# Effect of ERRα loss on heart metabolites in ErbB2 knock-in mice

Hearts from 15-week-old male FVB mice with an ErbB2 cDNA knock-in, which lowers ErbB2 activity, were compared with hearts carrying the same knock-in plus a knockout of the nuclear receptor ERRα. Both were profiled by untargeted UPLC-MS/MS. The comparison shows what removing ERRα, a master regulator of mitochondrial and fatty-acid oxidation genes, adds to reduced ErbB2 signalling in the heart.

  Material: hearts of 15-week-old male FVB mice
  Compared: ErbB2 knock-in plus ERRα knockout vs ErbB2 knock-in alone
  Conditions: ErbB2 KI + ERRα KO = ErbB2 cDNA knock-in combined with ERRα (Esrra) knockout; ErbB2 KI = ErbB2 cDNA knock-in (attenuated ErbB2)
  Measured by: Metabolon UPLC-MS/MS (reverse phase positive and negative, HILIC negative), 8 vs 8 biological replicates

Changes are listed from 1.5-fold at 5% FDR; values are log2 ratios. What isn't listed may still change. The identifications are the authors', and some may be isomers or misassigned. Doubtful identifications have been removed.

Of 541 compounds compared, 25 were higher and 48 lower in “ErbB2 KI + ERRα KO” than in “ErbB2 KI”.

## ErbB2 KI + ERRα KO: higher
ADP-ribose: +3.0, 8/8 agree; AICAR: +2.1, 8/8 agree; N1-Methyl-2-pyridone-5-carboxamide: +1.7, 8/8 agree; myo-Inositol: +1.1, 8/8 agree; Glycerophosphoethanolamine: +1.1, 8/8 agree; Glycerophosphocholine: +1.1, 8/8 agree; HexCer 18:1;O2/18:0: +1.1, 7/7 agree; 3-Hydroxybutyryl-CoA: +1.1, 7/7 agree; Corticosterone: +1.0, 6/8 agree.
gamma-Glu-Thr (tentative): +1.0, 8/8 agree; Acetyl-CoA: +0.9, 8/8 agree; SM 38:2;O2 (tentative): +0.9, 8/8 agree; SM 18:1;O2/18:1 or SM 18:2;O2/18:0: +0.9, 8/8 agree; MG 22:6 (tentative): +0.9, 8/8 agree; 5-Methyluridine: +0.9, 8/8 agree; 2-Phosphoglyceric acid: +0.8, 8/8 agree; Phosphoenolpyruvic acid: +0.8, 8/8 agree; Thiamine pyrophosphate: +0.7, 8/8 agree.
2-Hydroxyglutaric acid: +0.7, 8/8 agree; Ala-Leu: +0.7, 8/8 agree; Acetylcholine: +0.6, 8/8 agree; Coenzyme A: +0.6, 8/8 agree; Glutathione: +0.6, 8/8 agree; N-Glycolylneuraminic acid: +0.6, 8/8 agree; Carboxyethyl-GABA: +0.6, 7/7 agree.

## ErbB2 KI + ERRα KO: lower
Pyruvic acid: -2.9, 8/8 agree; N-Acetylaspartic acid: -1.9, 8/8 agree; Adenosine 2'-phosphate: -1.8, 8/8 agree; PC 18:2_20:4 (tentative): -1.3, 8/8 agree; CAR 3:0;DC: -1.3, 8/8 agree; 5-HETE: -1.2, 7/8 agree; Benzoic acid: -1.2, 6/7 agree; LPC 18:2: -1.2, 8/8 agree; DG 16:1_18:1 (tentative): -1.1, 8/8 agree; LPE 18:2 (tentative): -1.1, 8/8 agree; Adenosine 3',5'-diphosphate: -1.1, 8/8 agree; Benzoylcarnitine (tentative): -1.1, 8/8 agree; Ergothioneine: -1.1, 6/8 agree; LPC 18:3 (tentative): -1.1, 8/8 agree; Hypotaurine: -1.0, 8/8 agree.
Tricarballylic acid: -1.0, 8/8 agree; Glycerol 3-phosphate: -1.0, 8/8 agree; PC P-16:0/18:2 (tentative): -0.9, 8/8 agree; LPG 18:2 (tentative): -0.9, 8/8 agree; 9,10-DiHOME: -0.9, 8/8 agree; Trimethylamine N-oxide: -0.9, 7/8 agree; Anserine: -0.9, 8/8 agree; Argininosuccinic acid: -0.9, 8/8 agree; CAR 8:0: -0.9, 7/7 agree; CAR 16:1 (tentative): -0.9, 7/8 agree; LPC 16:1 (tentative): -0.9, 8/8 agree; FA 14:1: -0.9, 8/8 agree; LPE 18:1: -0.9, 8/8 agree; Cinnamoylglycine: -0.9, 7/8 agree; 15-HETE: -0.9, 8/8 agree.
Arabitol or Xylitol: -0.8, 8/8 agree; Carnosine: -0.8, 8/8 agree; 12,13-DiHOME: -0.8, 8/8 agree; Riboflavin: -0.8, 8/8 agree; 2-Hydroxydecanoic acid: -0.8, 7/8 agree; LPE P-18:1 (tentative): -0.8, 8/8 agree; 3'-AMP: -0.8, 8/8 agree; LPC 18:1: -0.7, 8/8 agree; PE 18:2_18:2 (tentative): -0.7, 8/8 agree; Ribulose or Xylulose: -0.7, 8/8 agree; Methylsuccinoylcarnitine: -0.7, 6/6 agree; LPC P-16:0 (tentative): -0.7, 8/8 agree; Stearidonic acid: -0.7, 7/8 agree; 13-HODE or 9-HODE: -0.7, 8/8 agree; 12-HEPE: -0.7, 7/8 agree.
LPC 20:4 (tentative): -0.6, 8/8 agree; LPG 18:0: -0.6, 7/8 agree; Palmitoleic acid: -0.6, 7/8 agree.

Pyruvate, lysophospholipids, several acylcarnitines (including CAR 8:0 and CAR 16:1) and several oxidised fatty acids are lower when ERRα is also missing. ADP-ribose, AICAR, acetyl-CoA and glycolytic intermediates are higher. The histidine dipeptides carnosine and anserine and N-acetylaspartate are also lower.